== Glutaric acid ==

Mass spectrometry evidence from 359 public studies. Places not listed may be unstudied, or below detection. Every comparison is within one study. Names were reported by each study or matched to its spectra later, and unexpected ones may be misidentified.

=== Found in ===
feces (Mus musculus) — 36 studies
feces (Homo sapiens) — 35 studies
blood serum (Mus musculus) — 29 studies
blood plasma (Homo sapiens) — 25 studies
liver (Mus musculus) — 22 studies
blood serum (Homo sapiens) — 13 studies
cecal contents (Mus musculus) — 11 studies
urine (Homo sapiens) — 8 studies
colon contents (Mus musculus) — 8 studies
rumen fluid (Bos taurus) — 6 studies
blood serum (Rattus norvegicus) — 6 studies
cecal contents (Gallus gallus) — 5 studies
blood plasma (Mus musculus) — 5 studies
brain (Mus musculus) — 5 studies
blood serum (Bos taurus) — 4 studies
breast milk (Homo sapiens) — 3 studies
colon (Mus musculus) — 3 studies
cecal contents (Rattus norvegicus) — 3 studies
blood serum (Sus scrofa) — 3 studies
feces (Sus scrofa) — 3 studies
hindgut (Apis mellifera) — 2 studies
blood plasma (Bos taurus) — 2 studies
head (Drosophila melanogaster) — 2 studies
blood serum (Gallus gallus) — 2 studies
saliva (Homo sapiens) — 2 studies
intestinal contents (Larimichthys crocea) — 2 studies
lung (Mus musculus) — 2 studies
gastrocnemius muscle (Mus musculus) — 2 studies
heart (Mus musculus) — 2 studies
quadriceps muscle (Mus musculus) — 2 studies
blood serum (Ovis aries) — 2 studies
esophagus (Rattus norvegicus) — 2 studies
blood plasma (Rattus norvegicus) — 2 studies
cultured cells (Alexandrium sp.) — 1 study
leaf (Amaranthus caudatus) — 1 study
seed (Amaranthus caudatus) — 1 study
leaf (Amaranthus cruentus) — 1 study
seed (Amaranthus cruentus) — 1 study
leaf (Amaranthus hypochondriacus) — 1 study
seed (Amaranthus hypochondriacus) — 1 study
cultured cells (Amphidinium sp.) — 1 study
feces (Andrias davidianus) — 1 study
whole plant (Arabidopsis thaliana) — 1 study
seedling (Arabidopsis thaliana) — 1 study
root (Arabidopsis thaliana) — 1 study
aerial parts (Arabidopsis thaliana) — 1 study
leaf (Arabidopsis thaliana) — 1 study
leaf (Arabidopsis thaliana with Pseudomonas syringae) — 1 study
taproot (Beta vulgaris) — 1 study
whole organism (Bombyx mori) — 1 study
Malpighian tubules (Bombyx mori) — 1 study
whole larva (Bombyx mori) — 1 study
rumen fluid (Bos grunniens) — 1 study
jejunum (Bos grunniens) — 1 study
jejunum (Bos grunniens with Escherichia coli) — 1 study
jejunum (Bos grunniens with Escherichia coli with Pediococcus pentosaceus) — 1 study
rectal contents (Bos taurus) — 1 study
jejunal contents (Bos taurus) — 1 study
feces (Bos taurus) — 1 study
milk (Bos taurus) — 1 study
cultured cells (Candida albicans) — 1 study
blood plasma (Capra hircus) — 1 study
rectal contents (Capra hircus) — 1 study
rumen fluid (Capra hircus) — 1 study
blood serum (Capra hircus) — 1 study
ovary (Capra hircus) — 1 study
uterus (Capra hircus) — 1 study
feces (Cervus elaphus) — 1 study
cultured cells (Chaetoceros sp.) — 1 study
intestine (Ctenopharyngodon idella) — 1 study
hindgut (Cyprinus carpio) — 1 study
hindgut (Cyprinus carpio with Aeromonas hydrophila) — 1 study
larva (Danio rerio) — 1 study
cultured cells (Ditylum sp.) — 1 study
whole body (Drosophila melanogaster) — 1 study
third instar larva (Drosophila melanogaster) — 1 study
cultured cells (Dunaliella sp.) — 1 study
cultured cells (Emiliania huxleyi) — 1 study
blood plasma (Equus caballus) — 1 study
cultured cells (Escherichia coli) — 1 study
feces (Felis catus) — 1 study
lung (Gallus gallus) — 1 study
lung (Gallus gallus with Avian orthoavulavirus 1) — 1 study
blood plasma (Gallus gallus) — 1 study
blood plasma (Gallus gallus with Mycoplasma synoviae) — 1 study
seminal plasma (Gallus gallus) — 1 study
liver (Gallus gallus) — 1 study
subcutaneous adipose tissue (Gallus gallus domesticus) — 1 study
HEK293 cells (Homo sapiens) — 1 study
liver (Homo sapiens) — 1 study
colorectal tumor (Homo sapiens) — 1 study
bronchoalveolar lavage fluid (Homo sapiens with Mycoplasma pneumoniae) — 1 study
vagina (Homo sapiens) — 1 study
HCT116 cells (Homo sapiens) — 1 study
colostrum (Homo sapiens) — 1 study
dried blood spot (Homo sapiens) — 1 study
diabetic foot ulcer (Homo sapiens with Staphylococcus aureus) — 1 study
THLE-2 cells (Homo sapiens) — 1 study
synovial fluid (Homo sapiens) — 1 study
bronchial epithelial lining fluid (Homo sapiens) — 1 study
nasal lavage fluid (Homo sapiens) — 1 study
sputum (Homo sapiens) — 1 study
Ramos cells (Homo sapiens) — 1 study
PC-3M cells (Homo sapiens) — 1 study
blood (Homo sapiens) — 1 study
skin (Homo sapiens) — 1 study
patient-derived xenograft tumor (Homo sapiens with Mus musculus) — 1 study
breast tumor (Homo sapiens) — 1 study
HepaRG cells (Homo sapiens) — 1 study
oropharynx (Homo sapiens) — 1 study
MCF-7 cells (Homo sapiens) — 1 study
MDA-MB-231 cells (Homo sapiens) — 1 study
glioblastoma xenograft (Homo sapiens with Mus musculus) — 1 study
colorectum (Homo sapiens) — 1 study
pancreas (Homo sapiens) — 1 study
Panc 10.05 cells (Homo sapiens) — 1 study
beer residue (Hordeum vulgare with Triticum dicoccon) — 1 study
ISE6 cells (Ixodes scapularis) — 1 study
ISE6 cells (Ixodes scapularis with Anaplasma phagocytophilum) — 1 study
ISE6 cells (Ixodes scapularis with Borrelia burgdorferi) — 1 study
ISE6 cells (Ixodes scapularis with Rickettsia buchneri) — 1 study
mycelium (Kitasatospora aureofaciens) — 1 study
feces (Manis javanica with Manis pentadactyla) — 1 study
seed (Medicago truncatula) — 1 study
duodenal contents (Mus musculus) — 1 study
jejunal contents (Mus musculus) — 1 study
ileal contents (Mus musculus) — 1 study
feces (Mus musculus with Romboutsia ilealis) — 1 study
enthesis interstitial fluid (Mus musculus) — 1 study
skin (Mus musculus) — 1 study
blood (Mus musculus) — 1 study
dorsal skin (Mus musculus) — 1 study
heart left ventricle (Mus musculus) — 1 study
hepatocellular carcinoma (Mus musculus) — 1 study
feces (Mus musculus with Rhizopus microsporus) — 1 study
tumor-associated macrophages (Mus musculus) — 1 study
feces (Mus musculus with Limosilactobacillus fermentum) — 1 study
intestinal contents (Mus musculus) — 1 study
MSIE cells (Mus musculus) — 1 study
subcutaneous adipose tissue (Mus musculus) — 1 study
gut contents (Mus musculus) — 1 study
stomach (Mus musculus) — 1 study
NIH-3T3 cells (Mus musculus) — 1 study
epididymal white adipose tissue (Mus musculus) — 1 study
skeletal muscle (Mus musculus) — 1 study
visceral white adipose tissue (Mus musculus) — 1 study
urine (Mus musculus) — 1 study
embryonic stem cells (Mus musculus) — 1 study
placenta (Mus musculus) — 1 study
fetal serum (Mus musculus) — 1 study
cerebral cortex (Mus musculus) — 1 study
uterus (Mus musculus) — 1 study
striatum (Mus musculus) — 1 study
liver (Oncorhynchus mykiss) — 1 study
longissimus dorsi muscle (Oryctolagus cuniculus) — 1 study
grain (Oryza sativa) — 1 study
rumen fluid (Ovis aries) — 1 study
blood plasma (Ovis aries) — 1 study
colonic contents (Ovis aries) — 1 study
rumen contents (Ovis aries) — 1 study
longissimus dorsi muscle (Ovis aries) — 1 study
feces (Panthera tigris altaica) — 1 study
cultured cells (Phaeodactylum tricornutum) — 1 study
phloem (Populus tremula) — 1 study
cambium (Populus tremula) — 1 study
expanding xylem (Populus tremula) — 1 study
mature xylem (Populus tremula) — 1 study
cultured cells (Prymnesium sp.) — 1 study
cultured cells (Pseudomonas protegens) — 1 study
cultured cells (Pseudomonas umsongensis) — 1 study
colon (Rattus norvegicus) — 1 study
liver (Rattus norvegicus) — 1 study
intestinal contents (Rattus norvegicus) — 1 study
feces (Rattus norvegicus) — 1 study
cultured cells (Saccharomyces cerevisiae) — 1 study
cultured cells (Salmonella enterica) — 1 study
cultured cells (Schizosaccharomyces pombe) — 1 study
intestinal contents (Siniperca chuatsi) — 1 study
ovary (Solanum lycopersicum) — 1 study
seed (Sorghum bicolor) — 1 study
cultured cells (Staphylococcus aureus) — 1 study
blood plasma (Sus scrofa) — 1 study
colon contents (Sus scrofa) — 1 study
cecal content (Sus scrofa) — 1 study
jejunum (Sus scrofa) — 1 study
heart (Sus scrofa) — 1 study
cultured cells (Tetraselmis chuii) — 1 study
cultured cells (Thalassiosira sp.) — 1 study
leaf (Vitis vinifera) — 1 study
leaf (Withania somnifera) — 1 study
agricultural soil (microbial community) — 1 study
grassland soil (microbial community) — 1 study
forest soil (microbial community) — 1 study
hindgut (microbial community with Apis mellifera) — 1 study
rhizosphere soil (microbial community with Saposhnikovia divaricata) — 1 study
fermented vegetable (microbial community with Brassica napus with Allium chrysanthum) — 1 study
supragingival dental plaque (microbial community with Homo sapiens) — 1 study
stinky tofu brine (microbial community with Glycine max) — 1 study
rhizosphere soil (microbial community with Glycine max) — 1 study

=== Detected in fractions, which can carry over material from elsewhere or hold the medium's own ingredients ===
cultured cells, culture medium (Akkermansia muciniphila) — 1 study
cultured cells, culture medium (Aspergillus fumigatus) — 1 study
cultured cells, culture medium (Bacillus sp. HC-1) — 1 study
cultured cells, culture medium (Bacillus subtilis) — 1 study
cultured cells, culture medium (Enterococcus faecalis) — 1 study
cultured cells, culture medium (Gordonia sp. HAEJ-1) — 1 study
PANC-1 cells, culture medium (Homo sapiens) — 1 study
urine, extracellular vesicles (Homo sapiens) — 1 study
VK2/E6E7 cells, culture medium (Homo sapiens) — 1 study
glioblastoma stem cells, culture medium (Homo sapiens) — 1 study
glioblastoma stem cells, culture medium (Homo sapiens with Rattus norvegicus) — 1 study
gastric cancer organoids, culture medium (Homo sapiens) — 1 study
red blood cells, erythrocytes (Homo sapiens) — 1 study
HepaRG cells, culture medium (Homo sapiens) — 1 study
fecal microbiota, extracellular vesicles (Homo sapiens) — 1 study
cultured cells, culture medium (Klebsiella aerogenes) — 1 study
cultured cells, culture medium (Lactobacillus crispatus) — 1 study
cultured cells, culture medium (Leucobacter sp. HA-1 with Bacillus sp. HC-1) — 1 study
cultured cells, culture medium (Leucobacter sp. HA-1 with Gordonia sp. HAEJ-1) — 1 study
cultured cells, culture medium (Morganella morganii) — 1 study
MSIE cells, culture medium (Mus musculus) — 1 study
cultured cells, culture medium (Proteus mirabilis) — 1 study
cultured cells, culture medium (Providencia stuartii) — 1 study
cultured cells, culture medium (Pseudarthrobacter oxydans) — 1 study
brain organoids, culture medium (Rattus norvegicus) — 1 study
root exudate, root exudates (Zostera marina) — 1 study
root exudate, root exudates (Zostera marina with Sulfitobacter alexandrii) — 1 study
gut microbiome culture, culture medium (microbial community) — 1 study

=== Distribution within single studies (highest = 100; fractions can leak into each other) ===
Populus tremula: phloem 100, cambium 90, expanding xylem 49, mature xylem 23

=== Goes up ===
fasting blood plasma of adults in an inpatient feeding trial; ultra-processed diet vs unprocessed diet (2 weeks each, crossover): 2.1x (n=20)
blood serum of Wistar rats; alcohol dependence with 24 h withdrawal vs water controls: 1.7x (n=8)
brain tissue (cortex, hippocampus and thalamus) of male C57BL/6J mice; stroke ipsilateral vs sham, 1 day: 2.3x (n=6)
LB broth culture supernatant for Sphingomonas paucimobilis; Sphingomonas paucimobilis-conditioned vs uninoculated LB medium: 1.8x (n=3)
Candida albicans cells grown in YPD batch culture; atg1Δ vs ATG1-complemented, 48 h after inoculation: 2.5x (n=3)
Candida albicans cells grown in YPD batch culture; atg1Δ vs ATG1-complemented, 72 h after inoculation: 3.8x (n=3)
Candida albicans cells grown in YPD batch culture; 48 h vs 24 h after inoculation (after glucose depletion), ATG1-complemented strain: 480x (n=3)
Candida albicans cells grown in YPD batch culture; 72 h vs 24 h after inoculation (after glucose depletion), ATG1-complemented strain: 680x (n=3)
cells of the clinical Escherichia coli isolate B36; pooled human serum vs RPMI medium (2 h): 4.6x (n=6)
cells of the clinical Escherichia coli isolate MS14384; pooled human serum vs RPMI medium (2 h): 3.9x (n=6)
cells of the clinical Escherichia coli isolate MS14386; pooled human serum vs RPMI medium (2 h): 1.7x (n=6)
cells of the clinical Escherichia coli isolate MS14387; pooled human serum vs RPMI medium (2 h): 4.1x (n=5)
Huang Suan fermented vegetable made from young rapeseed pods and Allium chrysanthum; fermentation day 5 vs day 0: 1.5x (n=3)
heads of mixed-sex adult Drosophila melanogaster on the iso31 background; redeye mutant vs iso31 control: 1.5x (n=5)
left ventricular myocardium of male C57BL/6J mice; myocardial ischemia-reperfusion (infarct border zone) vs sham: 4.4x (n=8)
leaves of 5-week-old Arabidopsis thaliana plants (Col-0 background); P. syringae DC3000 vs mock (72 h), wild type Col-0: 2.4x (n=4)
leaves of 5-week-old Arabidopsis thaliana plants (Col-0 background); P. syringae DC3000 vs mock (72 h), med16 mutant: 3.7x (n=4)
leaves of 5-week-old Arabidopsis thaliana plants (Col-0 background); P. syringae DC3000 vs mock (72 h), med18 mutant: 3.3x (n=4)
leaves of 5-week-old Arabidopsis thaliana plants (Col-0 background); P. syringae DC3000 vs mock (72 h), med25 mutant: 1.7x (n=4); this study has 4 more such comparisons
lungs of specific-pathogen-free chickens; Newcastle disease virus (24 hpi) vs PBS mock: 2.1x (n=3)
lung tissue of mice; LPS-induced acute lung injury vs PBS: 1.7x (n=10)
ovaries of Solanum lycopersicum cv. Micro-Tom plants; pollinated vs unpollinated, 2 days after anthesis, wild type: 11x (n=6)
ovaries of Solanum lycopersicum cv. Micro-Tom plants; procera mutant vs wild type, unpollinated, 2 days after anthesis: 6.5x (n=6)
rumen fluid of Holstein heifers; summer heat stress vs normal period, heifers: 2.5x (n=6)
Changsha stinky tofu fermentation brine; 15 days vs 0 days of fermentation: 3.6x (n=6)
Changsha stinky tofu fermentation brine; 30 days vs 0 days of fermentation: 5.6x (n=6)
Changsha stinky tofu fermentation brine; 45 days vs 0 days of fermentation: 5x (n=6)
Changsha stinky tofu fermentation brine; 60 days vs 0 days of fermentation: 3x (n=6)
uterus of adult female Kunming White mice; sesame oil-induced decidualized horn vs contralateral control horn, day 8 of pseudopregnancy: 2.2x (n=5)

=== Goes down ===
blood plasma of male BALB/c mice with experimental autoimmune myocarditis; metformin vs vehicle, day 14 of experimental autoimmune myocarditis: 3.2x (n=6)
blood serum of female Sprague-Dawley rats; six-pesticide mixture at ADI (90 days) vs untreated: 1.5x (n=10)
blood serum of female Sprague-Dawley rats; Roundup 50 mg/kg/day glyphosate equivalent (90 days) vs untreated: 2x (n=10)
blood serum of 24-week-old FVB mice; high-fat diet vs control diet, both wild type: 1.5x (n=6)
cecal contents of male C57BL/6J mice; high-fat diet vs normal chow, both under normal light/dark cycle: 4.2x (n=6)
feces of mice; cefoperazone in drinking water vs clean water: 2.1x (n=5)
feces of specific pathogen-free mice; capsaicin (4 weeks) vs placebo: 2.6x (n=6)
feces of mice; high-fat diet vs control diet: 2.3x (n=3)
human feces; infants vs their mothers: 3.3x (n=65)
feces of female C57BL/6J mice; antibiotic treatment vs untreated: 16x (n=8)
hearts of 15-week-old male FVB mice; ERRα knockout vs wild type: 1.6x (n=8)
hearts of 15-week-old male FVB mice; ErbB2 knock-in plus ERRα knockout vs wild type: 1.7x (n=8)
liver of young male C57BL/6J mice; 30% cellulose fiber diet vs regular diet: 2x (n=5)
taproots of greenhouse-grown sugarbeet (Beta vulgaris) plants; 120 d storage at 5 °C vs at harvest: 2.3x (n=6)
taproots of greenhouse-grown sugarbeet (Beta vulgaris) plants; 120 d storage at 12 °C vs at harvest: 2.1x (n=6)

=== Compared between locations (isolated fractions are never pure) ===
Mus musculus; colonic vs duodenal contents, control mice: 8.7x higher (n=6)
tangential cryosections of the stem wood-forming zone of mature Populus tremula trees; expanding xylem vs cambium: 1.5x lower (n=5)